# TG 14:0_14:0_16:1

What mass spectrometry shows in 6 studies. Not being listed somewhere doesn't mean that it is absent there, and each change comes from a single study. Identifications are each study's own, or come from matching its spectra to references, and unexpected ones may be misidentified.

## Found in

- coelomic fluid (Azumapecten farreri)  1 study
- whole adult (Drosophila melanogaster)  1 study
- PANC-1 cells (Homo sapiens)  1 study
- blood plasma (Mus musculus)  1 study
- skin (Mus musculus)  1 study
- retina (Mus musculus)  1 study